## Metabolites in biceps femoris muscle of 180-day-old Landrace × Yorkshire pigs (positive-mode LC-MS)

Biceps femoris muscle from crossbred Landrace × Yorkshire pigs, slaughtered at 180 days of age after an overnight fast, was snap-frozen. It was extracted in methanol–water and profiled by untargeted reverse-phase LC-MS in positive ion mode. This lean-selected Western cross serves here as the reference in a study of muscle glycolysis and pork quality.

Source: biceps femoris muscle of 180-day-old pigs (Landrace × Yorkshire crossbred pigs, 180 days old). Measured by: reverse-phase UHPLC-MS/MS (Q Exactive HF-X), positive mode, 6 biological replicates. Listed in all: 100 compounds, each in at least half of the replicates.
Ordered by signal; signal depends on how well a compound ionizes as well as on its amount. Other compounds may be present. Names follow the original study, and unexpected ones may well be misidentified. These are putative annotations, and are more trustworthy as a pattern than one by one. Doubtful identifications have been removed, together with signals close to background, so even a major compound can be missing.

• PC 34:2
• Creatine
• PC O-16:0/18:2
• Carnosine
• PC 16:0_18:1
• CAR 18:1
• PC P-16:0/18:2
• CAR 2:0
• PC O-16:0/20:4
• Nicotinamide
• Glycerophosphocholine
• CAR 16:0
• CAR 18:0
• Phenylalanine
• CAR 4:0
• CAR 16:1
• Tyrosine
• Carnitine
• PC 36:4
• LPC 18:2
• CAR 14:0
• LPC 16:0
• Pantothenic acid
• CAR 6:0
• Betaine
• Tryptophan
• NAD+
• LPC 18:1
• CAR 3:0
• CAR 12:0
• Methionine
• CAR 8:0
• LPC P-16:0
• 2-Methylbutyrylcarnitine
• ADP
• LPE P-16:0
• Leu-Ile
• Spermine
• GMP
• CAR 10:0
• ADP-ribose
• LPE 18:0
• Glutathione disulfide
• S-Adenosylhomocysteine
• Ala-Leu
• Glutamine
• DG 18:1_18:2
• Sphinganine
• PC 18:0_20:4
• CAR 5:0
• 5'-Methylthioadenosine
• LPC 18:0
• Ile-Gln
• LPE P-18:0
• gamma-Glu-Leu
• Ala-Tyr
• Proline
• Ala-Val
• LPE 18:2
• Ala-Ile
• Ile-Glu
• LPC 20:4
• N-Acetylcarnosine
• Arginine
• Choline
• N6,N6,N6-Trimethyllysine
• Ala-Gln
• N2-Acetylornithine
• Lysine
• LPC 16:1
• Glutamic acid
• Ile-Ala
• Spermidine
• FAD
• Sphingosine
• Ala-Phe
• UDP
• Threonine
• LPE 18:1
• Pyridoxal 5'-phosphate
• Uracil
• Citrulline
• LPE 16:0
• Maltotetraose
• Thiamine
• Kynurenine
• N-Acetylneuraminic acid
• Met-Pro
• His-Phe
• His-Ile
• His-Lys
• Ala-Glu
• Ile-Arg
• Ile-Tyr
• Riboflavin
• S-Adenosylmethionine
• LPC 22:5
• LPC 22:6
• Phosphocholine
• Xanthine

Phosphatidylcholines, creatine and the muscle dipeptide carnosine head the list. A long series of acylcarnitines follows, from acetylcarnitine to long-chain species, and these reflect fatty acid transport into mitochondria. Free amino acids, glycerophosphocholine, lysophosphatidylcholines, nicotinamide and short dipeptides are among the rest.